Title: Serum metabolite changes in female mice fed 100 g/kg wheat germ extract (negative-mode LC-MS)

For 12 weeks, adult female C57BL/6 mice ate either a diet containing 100 g/kg of a spermidine-rich wheat germ extract or a control diet. Their serum was then profiled by untargeted LC-MS in negative ion mode. Spermidine is a dietary and endogenous polyamine that has been linked to ovarian function. The extract also brings in other wheat germ constituents.

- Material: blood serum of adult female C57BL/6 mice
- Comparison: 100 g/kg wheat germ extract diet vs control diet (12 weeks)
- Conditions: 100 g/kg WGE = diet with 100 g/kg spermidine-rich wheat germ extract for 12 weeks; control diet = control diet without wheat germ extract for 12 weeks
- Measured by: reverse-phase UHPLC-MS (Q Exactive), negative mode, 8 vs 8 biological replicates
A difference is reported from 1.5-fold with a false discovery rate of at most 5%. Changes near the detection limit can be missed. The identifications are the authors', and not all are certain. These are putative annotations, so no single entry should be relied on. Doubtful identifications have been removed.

Of 88 compounds compared, 1 was higher and 3 lower in “100 g/kg WGE” than in “control diet”.

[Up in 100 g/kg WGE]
name	factor	consistent_replicates
PI 18:0_18:2	2.2×	8/8

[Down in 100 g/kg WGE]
molecule	factor	consistent_replicates
Isocitric acid	1.8×	8/8
p-Cresol sulfate	1.7×	8/8
12-HETE	1.6×	7/8

p-Cresol sulfate, a host-conjugated product of bacterial tyrosine breakdown, is lower, which fits a diet-driven shift in the gut microbiota. 12-HETE is also lower; in serum it comes mostly from platelets during clotting, so it partly reflects how the blood was handled. Because the extract adds more than spermidine, differences cannot be attributed to spermidine alone.